## Metabolites in Lactobacillus fermentum H22B006 culture supernatant (negative ion mode)

Cell-free supernatant from a culture of Lactobacillus fermentum strain H22B006 was analysed by untargeted reverse-phase LC-MS/MS in negative ion mode. The strain was among probiotic bacteria screened as partners for gefitinib, an EGFR tyrosine kinase inhibitor used against non-small cell lung cancer. The signal combines unused medium components with products of bacterial metabolism.

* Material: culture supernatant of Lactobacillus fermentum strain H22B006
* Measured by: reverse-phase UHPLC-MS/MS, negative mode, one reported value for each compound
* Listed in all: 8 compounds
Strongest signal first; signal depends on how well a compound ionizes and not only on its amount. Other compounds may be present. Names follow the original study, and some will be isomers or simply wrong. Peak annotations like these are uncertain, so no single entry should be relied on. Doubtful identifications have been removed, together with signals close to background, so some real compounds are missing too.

* 2-Hydroxycaproic acid
* Citric acid
* LPG 18:1
* GDP
* UDP-galactose
* Gly-Leu
* Glutathione
* Fructose 6-phosphate

2-Hydroxycaproic acid leads the list. Mass alone does not separate it from 2-hydroxyisocaproic acid, a leucine-derived product known from lactobacilli. A lysophosphatidylglycerol, the sugar nucleotide UDP-galactose, GDP and glutathione are also detected, which may point to membrane turnover or some release of cell contents into the medium.